# Short-chain fatty acids in colonic feces of control Sprague-Dawley rats

Colonic feces were collected from untreated Sprague-Dawley rats that served as controls in a study of podophyllotoxin toxicity. Short-chain fatty acids, made mainly by gut bacteria when they ferment dietary fibre and protein, were derivatized and measured by targeted tandem mass spectrometry.

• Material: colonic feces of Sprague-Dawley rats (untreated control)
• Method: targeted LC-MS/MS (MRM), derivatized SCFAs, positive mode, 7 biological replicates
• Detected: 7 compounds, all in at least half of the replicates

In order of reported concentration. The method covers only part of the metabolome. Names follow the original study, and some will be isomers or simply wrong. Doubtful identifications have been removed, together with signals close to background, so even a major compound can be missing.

1. Acetic acid
2. Butyric acid
3. Propionic acid
4. Valeric acid
5. Isobutyric acid
6. Isovaleric acid
7. Caproic acid

Acetate leads, followed by butyrate and propionate. The branched-chain acids (isobutyrate and isovalerate), which come mainly from bacterial fermentation of valine and leucine, and the longer valerate and caproate make up much smaller amounts.